# PA 16:0_20:4

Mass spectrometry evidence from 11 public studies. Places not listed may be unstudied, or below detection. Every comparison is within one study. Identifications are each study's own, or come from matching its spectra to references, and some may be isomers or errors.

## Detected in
- liver (Mus musculus): 2 studies
- HEC-1-B cells (Homo sapiens): 1 study
- 786-O xenograft tumor (Homo sapiens with Mus musculus): 1 study
- PANC-1 cells (Homo sapiens): 1 study
- SW1990 cells (Homo sapiens): 1 study
- heart left ventricle (Mus musculus): 1 study
- kidney (Mus musculus): 1 study
- bone marrow-derived megakaryocytes (Mus musculus): 1 study
- megakaryocytes (Mus musculus): 1 study
- cerebral cortex (Mus musculus): 1 study
- liver (Sus scrofa): 1 study

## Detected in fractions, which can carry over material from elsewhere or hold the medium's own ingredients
- brain, synaptic junctions (Mus musculus): 1 study

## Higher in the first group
- FSG67 vs DMSO vehicle, both 7 days with thrombopoietin [megakaryocytes from bone marrow of C57BL/6J mice]: 2× (n=3)

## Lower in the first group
- myocardial ischemia-reperfusion (infarct border zone) vs sham [left ventricular myocardium of male C57BL/6J mice]: 7.9× (n=8)